## Metabolites in serum from healthy adults (negative-ion LC-MS)

Fasting serum was collected from healthy adult volunteers, who served as controls in a study of chronic kidney disease. Small molecules were extracted with acetonitrile–methanol and profiled by untargeted reversed-phase liquid chromatography–mass spectrometry in negative ion mode. This mode favours acids, sulfate conjugates and lipids with acidic head groups.

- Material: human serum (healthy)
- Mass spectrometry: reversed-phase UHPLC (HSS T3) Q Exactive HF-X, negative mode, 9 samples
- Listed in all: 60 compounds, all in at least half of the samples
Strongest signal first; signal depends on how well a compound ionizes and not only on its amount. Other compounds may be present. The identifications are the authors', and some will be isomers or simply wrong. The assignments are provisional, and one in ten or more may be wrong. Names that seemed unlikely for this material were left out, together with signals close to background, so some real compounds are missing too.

- 3-Methyl-2-oxovaleric acid
- p-Cresol sulfate
- LPE 18:2
- Indoxyl sulfate
- Uric acid
- Phenol sulfate
- Lactic acid
- Arachidonic acid
- Benzoic acid
- Androsterone sulfate
- LPE 16:0
- Docosahexaenoic acid
- Hippuric acid
- 2-Hydroxy-3-methylbutyric acid
- LPE 20:4
- Glycochenodeoxycholic acid
- 2-Hydroxybutyric acid
- Indolelactic acid
- PE 38:4
- 4-Hydroxyphenyllactic acid
- Deoxycholic acid
- CMPF
- SM 34:2;O2
- 3-Carboxy-4-methyl-5-pentyl-2-furanpropanoic acid
- 2-Hydroxyisocaproic acid
- Glutamine
- Glycocholic acid
- Threonic acid
- 13-HODE
- PE 16:0_22:6
- Citric acid
- 9,10-DiHOME
- 12-HETE
- Glucose
- Taurine
- 9-HODE
- PE 36:4
- Indole-3-acetic acid
- FA 22:4
- Androsterone glucuronide
- Pseudouridine
- Indole-3-propionic acid
- Glyceric acid
- Tetradecanedioic acid
- Threonine
- Xanthine
- 3-(3-Hydroxyphenyl)propionic acid sulfate
- Citrulline
- Serine
- Undecanedioic acid
- Malic acid
- 3-Hydroxy-3-methylglutaric acid
- Alanine
- N-Acetylmethionine
- Aspartic acid
- N-Acetylalanine
- N-Acetylornithine
- p-Cresol glucuronide
- 4-Acetamidobutanoic acid
- Acetaminophen

Two gut-microbe-derived sulfate conjugates, p-cresol sulfate and indoxyl sulfate, give some of the strongest signals even in healthy serum. Lysophosphatidylethanolamines and free polyunsaturated fatty acids such as arachidonic and docosahexaenoic acid are also prominent. Ranking follows ion intensity, which depends strongly on how readily each compound ionizes.